3-Methoxytyramine sulfate

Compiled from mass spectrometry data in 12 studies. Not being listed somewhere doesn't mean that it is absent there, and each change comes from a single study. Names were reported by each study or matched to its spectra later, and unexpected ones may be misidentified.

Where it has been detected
- blood plasma (Homo sapiens)  6 studies
- urine (Homo sapiens)  3 studies
- blood serum (Homo sapiens)  3 studies

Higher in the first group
- human EDTA blood plasma from adults in HLA-identical sibling stem cell transplant pairs | transplant recipients without GVHD (day 90) vs healthy sibling donors | 1.7x (n=30)
- human EDTA blood plasma from adults in HLA-identical sibling stem cell transplant pairs | transplant recipients at acute GVHD onset vs healthy sibling donors | 1.8x (n=26)